Cyclo(Pro-Val)

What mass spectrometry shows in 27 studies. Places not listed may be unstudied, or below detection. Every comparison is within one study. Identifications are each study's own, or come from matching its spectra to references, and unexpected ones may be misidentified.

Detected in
- feces (Homo sapiens) [4 studies]
- cecal contents (Gallus gallus) [3 studies]
- feces (Mus musculus) [3 studies]
- saliva (Homo sapiens) [2 studies]
- colon contents (Mus musculus) [2 studies]
- rumen fluid (Bos grunniens) [1 study]
- jejunal contents (Gallus gallus) [1 study]
- breast milk (Homo sapiens) [1 study]
- intestinal contents (Mus musculus) [1 study]
- liver (Mus musculus) [1 study]
- cecal content (Mus musculus) [1 study]
- cultured cells (Streptomyces virginiae) [1 study]

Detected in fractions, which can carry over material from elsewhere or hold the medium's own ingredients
- cultured cells, culture medium (Enterococcus faecium) [1 study]
- cultured cells, culture medium (Lacticaseibacillus rhamnosus) [1 study]
- cultured cells, culture medium (Limosilactobacillus fermentum) [1 study]
- root, root exudates (Musa acuminata) [1 study]
- cultured cells, culture medium (Rhizopus microsporus) [1 study]
- cultured cells, culture medium (Saccharomyces cerevisiae) [1 study]
- in vitro gut fermenter, ascending colon compartment, culture medium (microbial community) [1 study]
- in vitro gut fermenter, transverse colon compartment, culture medium (microbial community) [1 study]
- in vitro gut fermenter, descending colon compartment, culture medium (microbial community) [1 study]

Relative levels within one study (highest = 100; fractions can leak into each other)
- Homo sapiens: in vitro gut fermenter, descending colon compartment culture medium 100, in vitro gut fermenter, transverse colon compartment culture medium 94, in vitro gut fermenter, ascending colon compartment culture medium 94, feces 10